## LPC 18:0 (entries 1 to 237 of 474)

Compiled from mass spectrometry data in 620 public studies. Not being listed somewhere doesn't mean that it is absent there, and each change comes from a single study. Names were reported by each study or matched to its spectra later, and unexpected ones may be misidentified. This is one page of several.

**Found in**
- blood plasma (Homo sapiens) [44 studies]
- blood serum (Homo sapiens) [42 studies]
- blood serum (Mus musculus) [42 studies]
- feces (Mus musculus) [34 studies]
- liver (Mus musculus) [30 studies]
- feces (Homo sapiens) [29 studies]
- blood plasma (Mus musculus) [12 studies]
- blood serum (Rattus norvegicus) [11 studies]
- cecal contents (Mus musculus) [10 studies]
- colon contents (Mus musculus) [9 studies]
- heart (Mus musculus) [9 studies]
- brain (Mus musculus) [7 studies]
- rumen fluid (Bos taurus) [6 studies]
- gastrocnemius muscle (Mus musculus) [5 studies]
- feces (Rattus norvegicus) [5 studies]
- blood plasma (Bos taurus) [4 studies]
- cecal contents (Gallus gallus) [4 studies]
- breast milk (Homo sapiens) [4 studies]
- liver (Rattus norvegicus) [4 studies]
- blood serum (Bos taurus) [3 studies]
- milk (Bos taurus) [3 studies]
- cultured cells (Candida albicans) [3 studies]
- cerebral cortex (Mus musculus) [3 studies]
- intestinal contents (Mus musculus) [3 studies]
- cecal contents (Rattus norvegicus) [3 studies]
- cultured cells (Saccharomyces cerevisiae) [3 studies]
- blood serum (Sus scrofa) [3 studies]
- leaf (Arabidopsis thaliana) [2 studies]
- feces (Bos taurus) [2 studies]
- rectal contents (Bos taurus) [2 studies]
- blood serum (Capra hircus) [2 studies]
- intestinal contents (Cyprinus carpio) [2 studies]
- head (Drosophila melanogaster) [2 studies]
- liver (Eleutheronema tetradactylum) [2 studies]
- blood serum (Gallus gallus) [2 studies]
- HCT116 cells (Homo sapiens) [2 studies]
- HEK293 cells (Homo sapiens) [2 studies]
- blood (Homo sapiens) [2 studies]
- semen (Homo sapiens) [2 studies]
- MDA-MB-231 cells (Homo sapiens) [2 studies]
- skeletal muscle (Homo sapiens) [2 studies]
- breast cancer cell lines (Homo sapiens) [2 studies]
- AGS cells (Homo sapiens) [2 studies]
- saliva (Homo sapiens) [2 studies]
- tear fluid (Homo sapiens) [2 studies]
- intestinal contents (Larimichthys crocea) [2 studies]
- lung (Mus musculus) [2 studies]
- hippocampus (Mus musculus) [2 studies]
- striatum (Mus musculus) [2 studies]
- colon (Mus musculus) [2 studies]
- skeletal muscle (Mus musculus) [2 studies]
- skin (Mus musculus) [2 studies]
- kidney (Mus musculus) [2 studies]
- quadriceps muscle (Mus musculus) [2 studies]
- leaf (Nicotiana tabacum) [2 studies]
- grain (Oryza sativa) [2 studies]
- longissimus dorsi muscle (Ovis aries) [2 studies]
- blood plasma (Rattus norvegicus) [2 studies]
- esophagus (Rattus norvegicus) [2 studies]
- leaf (Solanum tuberosum) [2 studies]
- bloodstream form (Trypanosoma brucei) [2 studies]
- leaf (Zea mays) [2 studies]
- coral fragment (Acropora digitifera) [1 study]
- intestinal contents (Acrossocheilus fasciatus) [1 study]
- milk (Ailuropoda melanoleuca) [1 study]
- leaf (Amaranthus caudatus) [1 study]
- seed (Amaranthus caudatus) [1 study]
- leaf (Amaranthus cruentus) [1 study]
- seed (Amaranthus cruentus) [1 study]
- leaf (Amaranthus hypochondriacus) [1 study]
- seed (Amaranthus hypochondriacus) [1 study]
- skin (Anas platyrhynchos) [1 study]
- feces (Andrias davidianus) [1 study]
- whole organism (Aphis gossypii) [1 study]
- abdomen (Apis mellifera) [1 study]
- liver (Aquarana catesbeiana) [1 study]
- shoot (Arabidopsis thaliana) [1 study]
- root (Arabidopsis thaliana) [1 study]
- whole plant (Arabidopsis thaliana) [1 study]
- leaf (Arabidopsis thaliana with Pseudomonas syringae) [1 study]
- mycelium (Aspergillus fumigatus) [1 study]
- grain (Avena sativa) [1 study]
- whole organism (Bombyx mori) [1 study]
- BmN cells (Bombyx mori) [1 study]
- whole larva (Bombyx mori) [1 study]
- liver (Bos grunniens) [1 study]
- milk (Bos grunniens) [1 study]
- jejunum (Bos grunniens) [1 study]
- jejunum (Bos grunniens with Escherichia coli) [1 study]
- jejunum (Bos grunniens with Escherichia coli with Pediococcus pentosaceus) [1 study]
- jejunal contents (Bos taurus) [1 study]
- colostrum (Bos taurus) [1 study]
- mammary epithelial cells (Bos taurus) [1 study]
- milk (Bubalus bubalis) [1 study]
- young adult (Caenorhabditis elegans) [1 study]
- copepodite (Calanus helgolandicus with Calanus finmarchicus) [1 study]
- leaf (Camellia lanceoleosa) [1 study]
- root (Camellia lanceoleosa) [1 study]
- stem (Camellia lanceoleosa) [1 study]
- flower (Camellia lanceoleosa) [1 study]
- seed coat (Camellia lanceoleosa) [1 study]
- seed kernel (Camellia lanceoleosa) [1 study]
- leaf (Camellia sinensis) [1 study]
- milk (Camelus bactrianus) [1 study]
- cultured cells (Candida glabrata) [1 study]
- ovary (Canis lupus familiaris) [1 study]
- blood serum (Canis lupus familiaris) [1 study]
- liver (Canis lupus familiaris) [1 study]
- lung (Canis lupus familiaris) [1 study]
- lung (Canis lupus familiaris with Toxocara canis) [1 study]
- inflorescence (Cannabis sativa) [1 study]
- semen (Capra hircus) [1 study]
- testis (Capra hircus) [1 study]
- rectal contents (Capra hircus) [1 study]
- milk (Capra hircus) [1 study]
- ovary (Capra hircus) [1 study]
- uterus (Capra hircus) [1 study]
- pericarp (Capsicum annuum) [1 study]
- seed (Capsicum annuum) [1 study]
- placenta (Capsicum annuum) [1 study]
- calyx (Capsicum annuum) [1 study]
- fruit stalk (Capsicum annuum) [1 study]
- shoot apical meristem (Carica papaya) [1 study]
- seed (Chenopodium album) [1 study]
- seed (Chenopodium formosanum) [1 study]
- seed (Chenopodium quinoa) [1 study]
- cultured cells (Chromochloris zofingiensis) [1 study]
- plant-based burger (Cicer arietinum with Beta vulgaris with Daucus carota with Allium cepa with Allium sativum with Avena sativa with Manihot esculenta) [1 study]
- fruit pith (Citrus reticulata) [1 study]
- pistil (Clematis) [1 study]
- seed (Coffea arabica) [1 study]
- visceral mass (Corbicula fluminea) [1 study]
- oocytes (Crassostrea gigas) [1 study]
- root (Cucurbita pepo) [1 study]
- kidney marrow (Danio rerio) [1 study]
- whole adult (Drosophila melanogaster) [1 study]
- carcass (Drosophila melanogaster) [1 study]
- whole body (Drosophila melanogaster) [1 study]
- gut (Eisenia fetida) [1 study]
- brain (Eleutheronema tetradactylum) [1 study]
- intestine (Eleutheronema tetradactylum) [1 study]
- milk (Equus caballus) [1 study]
- hepatopancreas (Eriocheir sinensis) [1 study]
- blood serum (Felis catus) [1 study]
- feces (Felis catus) [1 study]
- root (Fragaria x ananassa) [1 study]
- fruit (Fragaria x ananassa) [1 study]
- mycelium (Fusarium oxysporum) [1 study]
- lung (Gallus gallus) [1 study]
- lung (Gallus gallus with Avian orthoavulavirus 1) [1 study]
- blood plasma (Gallus gallus) [1 study]
- cecum (Gallus gallus) [1 study]
- jejunal contents (Gallus gallus) [1 study]
- subcutaneous adipose tissue (Gallus gallus domesticus) [1 study]
- tuber (Gastrodia elata with Heyndrickxia coagulans) [1 study]
- leaf (Ginkgo biloba) [1 study]
- mycelium (Glomerella cingulata) [1 study]
- root (Glycine max) [1 study]
- cultured cells (Hannaella zeae) [1 study]
- peripheral blood mononuclear cells (Homo sapiens) [1 study]
- erythroblasts (Homo sapiens) [1 study]
- SiHa cells (Homo sapiens) [1 study]
- nasal cavity (Homo sapiens) [1 study]
- Huh7 cells (Homo sapiens) [1 study]
- HONE-1 cells (Homo sapiens) [1 study]
- HL-60 cells (Homo sapiens) [1 study]
- colorectal tumor (Homo sapiens) [1 study]
- carotid atherosclerotic plaque (Homo sapiens) [1 study]
- nasal lavage fluid (Homo sapiens) [1 study]
- iPSC-derived neural cells (Homo sapiens) [1 study]
- aortic valve (Homo sapiens) [1 study]
- HEK293T cells (Homo sapiens) [1 study]
- iPSC-derived brain organoids (Homo sapiens) [1 study]
- heart left ventricle (Homo sapiens) [1 study]
- colostrum (Homo sapiens) [1 study]
- HK-2 cells (Homo sapiens) [1 study]
- U2OS cells (Homo sapiens) [1 study]
- neuroblastoma PDX-derived organoid cells (Homo sapiens) [1 study]
- breast cancer xenograft (Homo sapiens with Mus musculus) [1 study]
- breast cancer xenograft (Homo sapiens with Mus musculus with Gallus gallus) [1 study]
- LIM1215 cells (Homo sapiens) [1 study]
- diabetic foot ulcer (Homo sapiens with Staphylococcus aureus) [1 study]
- platelets (Homo sapiens) [1 study]
- colon (Homo sapiens) [1 study]
- THLE-2 cells (Homo sapiens) [1 study]
- NCI-H460 cells (Homo sapiens) [1 study]
- HEC-1-B cells (Homo sapiens) [1 study]
- synovial fluid (Homo sapiens) [1 study]
- skin fibroblasts (Homo sapiens) [1 study]
- seminal plasma (Homo sapiens) [1 study]
- N/TERT-1 cells (Homo sapiens) [1 study]
- 786-O xenograft tumor (Homo sapiens with Mus musculus) [1 study]
- kidney (Homo sapiens) [1 study]
- biliary organoids (Homo sapiens) [1 study]
- Hep3B cells (Homo sapiens) [1 study]
- cortical organoids (Homo sapiens) [1 study]
- gastric cancer cell lines (Homo sapiens) [1 study]
- AGS cells (Homo sapiens with Helicobacter pylori) [1 study]
- AGS cells (Homo sapiens with Helicobacter pylori with Latilactobacillus sakei) [1 study]
- corneal epithelial cells (Homo sapiens) [1 study]
- corneal epithelial cells (Homo sapiens with Panax notoginseng) [1 study]
- breast (Homo sapiens) [1 study]
- bronchial epithelial lining fluid (Homo sapiens) [1 study]
- sputum (Homo sapiens) [1 study]
- Ramos cells (Homo sapiens) [1 study]
- urine (Homo sapiens) [1 study]
- B cells (Homo sapiens) [1 study]
- B cells (Homo sapiens with Human gammaherpesvirus 4) [1 study]
- PC-3M cells (Homo sapiens) [1 study]
- skin (Homo sapiens) [1 study]
- patient-derived xenograft tumor (Homo sapiens with Mus musculus) [1 study]
- breast tumor (Homo sapiens) [1 study]
- meconium (Homo sapiens) [1 study]
- leukocytes (Homo sapiens) [1 study]
- blood plasma (Homo sapiens with Trypanosoma brucei) [1 study]
- uterine fluid (Homo sapiens) [1 study]
- meningioma (Homo sapiens) [1 study]
- blood plasma (Homo sapiens with Plasmodium falciparum) [1 study]
- MCF-7 cells (Homo sapiens) [1 study]
- THP-1 macrophages (Homo sapiens) [1 study]
- activated T cells (Homo sapiens) [1 study]
- milk (Homo sapiens) [1 study]
- visceral adipose tissue (Homo sapiens) [1 study]
- pancreatic islets (Homo sapiens) [1 study]
- esophageal squamous cell carcinoma cells (Homo sapiens) [1 study]
- glioblastoma xenograft (Homo sapiens with Mus musculus) [1 study]
- brain organoids (Homo sapiens) [1 study]
- nasal mucus (Homo sapiens) [1 study]
- regulatory T cells (Homo sapiens) [1 study]
- colorectum (Homo sapiens) [1 study]
- OVCAR-8 cells (Homo sapiens) [1 study]
- 786-O cells (Homo sapiens) [1 study]
- corpus callosum (Homo sapiens) [1 study]
- PANC-1 cells (Homo sapiens) [1 study]
- SW1990 cells (Homo sapiens) [1 study]
- pancreas (Homo sapiens) [1 study]
- Panc 10.05 cells (Homo sapiens) [1 study]